## Plasma triacylglycerol species in congenital lipodystrophy compared with healthy controls

Fasting plasma from patients with congenital lipodystrophy was compared with plasma from age- and BMI-matched healthy volunteers by direct-infusion nanoelectrospray lipidomics. Most patients had familial partial lipodystrophy caused by LMNA or PPARG mutations, and two had the generalised form. All had severe insulin resistance. Without functional fat depots, excess dietary energy is handled largely by the liver, which can make new fatty acids from carbohydrate (de novo lipogenesis).

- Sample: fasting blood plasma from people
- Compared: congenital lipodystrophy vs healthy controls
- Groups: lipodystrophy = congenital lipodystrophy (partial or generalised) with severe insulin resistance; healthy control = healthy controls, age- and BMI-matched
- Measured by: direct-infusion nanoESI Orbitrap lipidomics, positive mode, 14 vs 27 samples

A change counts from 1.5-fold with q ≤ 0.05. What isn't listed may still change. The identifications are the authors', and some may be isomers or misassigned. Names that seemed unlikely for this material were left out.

Of 26 compounds tested, 7 were higher and none lower in “lipodystrophy” than in “healthy control”.

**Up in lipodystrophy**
TG 46:0: 3.6×, 13/14 agree, q=4e-05; TG 48:0: 3.4×, 14/14 agree, q=4e-05; TG 46:1: 3.2×, 14/14 agree, q=0.0001; TG 46:2: 2.6×, 13/14 agree, q=0.002; TG 48:1: 2.1×, 14/14 agree, q=4e-05; TG 48:2: 1.6×, 14/14 agree, q=0.003; TG 54:5: 1.6×, 14/14 agree, q=0.003.

The increases fall almost entirely on short triacylglycerols of 46–48 total carbons with zero to two double bonds. This composition fits the palmitic- and myristic-acid-rich products of de novo lipogenesis. The patient group is genetically mixed and typically hypertriglyceridaemic, and each sum composition may include several isomers.